Title: TG 18:0_30:1

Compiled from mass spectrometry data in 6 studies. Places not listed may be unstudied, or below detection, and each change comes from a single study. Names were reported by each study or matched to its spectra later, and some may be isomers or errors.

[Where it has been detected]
N/TERT-1 cells (Homo sapiens) [1 study]
blood serum (Homo sapiens) [1 study]
blood plasma (Homo sapiens) [1 study]
breast cancer cell lines (Homo sapiens) [1 study]
EO771 cells (Mus musculus) [1 study]

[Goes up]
6-month convalescence vs acute COVID-19, in EDTA blood plasma of adults: 2.7-fold (n=117)
palmitoleic acid (5 µM, 2 days) vs DMSO, in mouse EO771 breast cancer cells: 1.7-fold (n=3)
lymphatic endothelial cell ablation (Lyve1-DTA) vs Lyve1-tdTomato control, both after tooth extraction, in upper jaw bone around the first molar extraction site of 10-week-old mice: 1.8-fold (n=6)

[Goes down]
acute COVID-19 (at hospital admission) vs healthy controls, in EDTA blood plasma of adults: 2.1-fold (n=28)